## Lys-His

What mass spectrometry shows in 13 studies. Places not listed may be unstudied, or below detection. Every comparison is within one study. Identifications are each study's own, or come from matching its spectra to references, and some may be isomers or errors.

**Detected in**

- intestinal contents (Larimichthys crocea) [2 studies]
- intestinal contents (Mus musculus) [2 studies]
- liver (Eleutheronema tetradactylum) [1 study]
- colon (Mus musculus) [1 study]
- intestinal contents (Mus musculus with Escherichia coli) [1 study]
- colon contents (Mus musculus) [1 study]
- feces (Mus musculus) [1 study]
- cultured cells (Staphylococcus aureus) [1 study]

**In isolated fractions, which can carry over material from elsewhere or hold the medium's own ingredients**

- cultured cells, culture medium (Pseudarthrobacter oxydans) [1 study]
- cultured cells, culture medium (Rhizopus microsporus) [1 study]
- cultured cells, culture medium (Saccharomyces cerevisiae) [1 study]
- cultured cells, culture medium (Streptomyces sp. HU2014) [1 study]